DG 14:0_18:1

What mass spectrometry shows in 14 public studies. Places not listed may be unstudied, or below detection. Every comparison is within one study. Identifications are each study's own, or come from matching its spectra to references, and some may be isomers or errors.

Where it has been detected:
- blood plasma (Homo sapiens) — 3 studies
- cultured cells (Emiliania huxleyi) — 1 study
- cultured cells (Emiliania huxleyi with Emiliania huxleyi virus) — 1 study
- Huh7 cells (Homo sapiens) — 1 study
- HEK293T cells (Homo sapiens) — 1 study
- breast milk (Homo sapiens) — 1 study
- N/TERT-1 cells (Homo sapiens) — 1 study
- blood serum (Homo sapiens) — 1 study
- in vitro-differentiated adipocytes (Homo sapiens) — 1 study
- EO771 cells (Mus musculus) — 1 study
- hepatocytes (Mus musculus) — 1 study
- backfat (Sus scrofa) — 1 study

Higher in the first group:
- megakaryocytes from bone marrow of C57BL/6J mice; day 7 thrombopoietin culture vs freshly isolated day 0: 4.9-fold (n=3)